## Metabolites of field-collected Riccia subbifurca thalli from a Swedish soil crust site

Riccia subbifurca is a thallose liverwort of the order Marchantiales found on open soils. These thalli came from one of the Swedish biological soil crust sites. After cleaning, they were frozen, extracted in cold methanol–water and profiled by reverse-phase LC–MS in negative ion mode. Compound identities were assigned automatically from fragment spectra and are putative.

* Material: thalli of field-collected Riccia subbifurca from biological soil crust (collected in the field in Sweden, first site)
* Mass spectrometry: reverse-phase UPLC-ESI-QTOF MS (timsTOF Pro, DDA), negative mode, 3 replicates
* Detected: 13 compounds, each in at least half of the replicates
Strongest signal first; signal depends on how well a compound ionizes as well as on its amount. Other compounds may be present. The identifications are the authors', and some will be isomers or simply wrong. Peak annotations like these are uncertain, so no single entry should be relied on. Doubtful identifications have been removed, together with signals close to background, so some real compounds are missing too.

* Luteolin 7,3'-diglucuronide
* gamma-Glu-Glu
* Apigenin 7-glucuronide
* Malic acid
* Luteolin 7-glucuronide
* Asparagine
* Pyroglutamic acid
* Uridine
* LPE 20:5
* FA 18:1
* LPE 18:0
* Val-Tyr
* Riboflavin

Flavone glucuronides stand out: luteolin 7,3'-diglucuronide, apigenin 7-glucuronide and luteolin 7-glucuronide are all among the strongest signals. Flavonoid glucuronides of this kind are typical specialized metabolites of complex thalloid liverworts. The dipeptide gamma-Glu-Glu and malic acid are also prominent.